## Polar metabolites in human iPSC-derived neurons under unrestricted nutrient conditions

Human WTC-11 induced pluripotent stem cells carrying the CRISPR interference machinery were turned into neurons and matured for three weeks. The cells carried a non-targeting control guide and spent 24 hours in an unrestricted metabolic condition, with uniformly 13C-labelled glucose or pyruvate as a tracer. Charged and polar metabolites from the cells were measured by ion chromatography coupled to mass spectrometry in negative mode.

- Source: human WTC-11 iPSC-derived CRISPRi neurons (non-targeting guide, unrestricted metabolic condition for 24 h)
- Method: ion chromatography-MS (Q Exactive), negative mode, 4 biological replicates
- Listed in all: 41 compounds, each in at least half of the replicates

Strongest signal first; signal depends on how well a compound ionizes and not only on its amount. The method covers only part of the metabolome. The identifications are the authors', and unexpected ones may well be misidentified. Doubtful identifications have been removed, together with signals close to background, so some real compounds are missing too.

Lactic acid; ADP; Citric acid; Succinic acid; Malic acid; ATP; Pyroglutamic acid; UMP; Inositol; UDP-N-acetylglucosamine; GDP; Isocitric acid; 3-Phosphoglyceric acid; Glucose 6-phosphate; Fructose 1,6-bisphosphate.
UDP; Hexose; 2-Hydroxyglutaric acid; Fumaric acid; 2-Oxoglutaric acid; Fructose 1-phosphate; UTP; AMP; GMP; CDP; Gluconic acid; GTP; Phosphoserine; CTP; N-Acetylglucosamine 6-phosphate.
IMP; Aconitic acid; Sedoheptulose 7-phosphate; UDP-glucose; Glucose 1-phosphate; Phosphoenolpyruvic acid; Ribose; Glucuronic acid; Ribose 5-phosphate; PRPP; UDP-glucuronic acid.

Lactate, citrate, succinate and malate rank near the top together with ADP and ATP, reflecting active glycolysis and a working TCA cycle. Pentose phosphate intermediates and nucleotide sugars such as UDP-glucose and UDP-glucuronic acid make up the lower ranks.